Annotated metabolites in the choanosome of the deep-sea sponge Stryphnus fortis from the Davis Strait, 480–900 m

Stryphnus fortis is a North Atlantic deep-sea demosponge that is often overgrown by a thin encrusting sponge, Hexadella dedritifera. Inner tissue (choanosome) was sampled from specimens trawled in the Davis Strait at depths above 1000 m, in the Irminger Current water mass. Extracts were profiled by liquid chromatography–mass spectrometry, and only a panel of manually annotated compounds is reported.

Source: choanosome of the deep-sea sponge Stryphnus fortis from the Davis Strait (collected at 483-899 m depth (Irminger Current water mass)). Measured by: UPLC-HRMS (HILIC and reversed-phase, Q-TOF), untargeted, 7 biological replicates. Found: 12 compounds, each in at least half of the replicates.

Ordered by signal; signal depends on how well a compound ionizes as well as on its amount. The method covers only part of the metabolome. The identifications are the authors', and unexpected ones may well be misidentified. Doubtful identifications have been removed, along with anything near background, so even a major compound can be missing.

* Cyclo(Pro-Arg)
* Betaine
* Choline
* Arsenobetaine
* Acetylcholine
* Creatine
* Phosphocholine
* Histamine
* 2-Methylbutyrylcarnitine
* Carnitine
* Serotonin
* Uranidine

Cyclo(Pro-Arg) and the osmolyte betaine carry most of the signal, followed by choline and arsenobetaine. Uranidine is a compound known from verongiid sponges, so in this species it may come from overgrowing Hexadella rather than from S. fortis itself.